**Nicotianoside VIa**

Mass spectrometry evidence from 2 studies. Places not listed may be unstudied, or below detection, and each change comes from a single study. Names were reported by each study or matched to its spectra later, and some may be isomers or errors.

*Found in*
* shoot (Nicotiana attenuata); 1 study
* leaf (Nicotiana attenuata); 1 study
* shoot (Nicotiana tabacum); 1 study

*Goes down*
* leaves of 42-day-old elongated Nicotiana attenuata plants | GGPPS silencing vs wild type | 2.9× (n=5)
* leaves of 42-day-old elongated Nicotiana attenuata plants | UGT91T1 silencing vs wild type | 7.3× (n=5)